## Arginine-pathway metabolites in an L-arginine-producing Corynebacterium glutamicum strain compared with the type strain

Corynebacterium glutamicum ATCC 21831 is an industrial L-arginine producer obtained by random mutagenesis and selected for resistance to canavanine, a toxic arginine analogue. It was compared with the type strain ATCC 13032, with both strains grown in CGXII glucose minimal medium to mid-exponential phase. Intracellular metabolites were measured by LC-MS against a uniformly 13C-labelled biomass extract used as internal standard, and values were normalized to cell dry weight. In this organism, arginine is made from glutamate via N-acetylglutamate, ornithine, citrulline and argininosuccinate. Argininosuccinate lyase, encoded by argH, carries out the final step, which releases arginine and fumarate.

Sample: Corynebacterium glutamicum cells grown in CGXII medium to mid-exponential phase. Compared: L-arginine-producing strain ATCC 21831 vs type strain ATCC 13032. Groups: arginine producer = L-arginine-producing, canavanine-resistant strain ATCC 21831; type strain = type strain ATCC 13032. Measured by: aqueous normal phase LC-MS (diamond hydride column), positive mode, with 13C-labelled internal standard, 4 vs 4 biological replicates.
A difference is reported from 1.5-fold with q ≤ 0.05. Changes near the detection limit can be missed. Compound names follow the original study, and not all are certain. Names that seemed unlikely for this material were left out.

Of 5 compounds compared, 3 were higher and 2 lower in “arginine producer” than in “type strain”.

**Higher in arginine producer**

| compound | fold change | same direction in |
| --- | --- | --- |
| Argininosuccinic acid | 33× | 4/4 |
| Arginine | 12× | 4/4 |
| Citrulline | 1.9× | 4/4 |

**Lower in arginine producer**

| name | fold change | same direction in |
| --- | --- | --- |
| Glutamic acid | 3.9× | 4/4 |
| Lysine | 2.1× | 4/4 |

Argininosuccinate rises far more than arginine itself in the producer, and citrulline rises only modestly. This pattern is consistent with the final cleavage step limiting flux to arginine. Glutamate, the pathway's starting substrate, and lysine are lower. Because the producer was made by random mutagenesis, it may carry many mutations besides those that cause arginine production.